## Fecal metabolites in rheumatoid arthritis compared with healthy people (human stool, negative-mode LC-MS)

Stool was collected from people with rheumatoid arthritis, an autoimmune disease of the joint lining, early in a hospital stay, and from healthy volunteers of matched age and sex. Freeze-dried feces were extracted with water and then methanol, and the polar extract was profiled by untargeted liquid chromatography–mass spectrometry in negative ion mode. Fecal metabolites reflect diet, host secretions such as bile, and the metabolism of the gut microbiota.

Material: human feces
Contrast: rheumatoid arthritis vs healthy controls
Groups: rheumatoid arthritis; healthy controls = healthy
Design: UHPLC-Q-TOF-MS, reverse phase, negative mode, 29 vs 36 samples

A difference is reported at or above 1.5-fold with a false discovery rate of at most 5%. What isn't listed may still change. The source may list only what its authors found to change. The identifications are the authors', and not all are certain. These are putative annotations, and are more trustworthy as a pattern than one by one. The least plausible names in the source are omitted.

Of 8 compounds tested, 2 were higher and 2 lower in “rheumatoid arthritis” than in “healthy controls”.

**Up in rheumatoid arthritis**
Molecule	Fold change	Consistent replicates
Pentadecanoic acid	1.8-fold	21/29
Palmitic acid	1.6-fold	23/29

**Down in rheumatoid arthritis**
Name	Fold change	Consistent replicates
Malic acid	1.9-fold	22/29
Deoxycholic acid	1.7-fold	23/29

Two saturated fatty acids, pentadecanoic and palmitic acid, are higher in patients, while the microbial secondary bile acid deoxycholic acid and malic acid are lower. Patients were sampled in hospital and are likely to have been taking anti-rheumatic drugs, so medication and diet may contribute alongside the disease itself.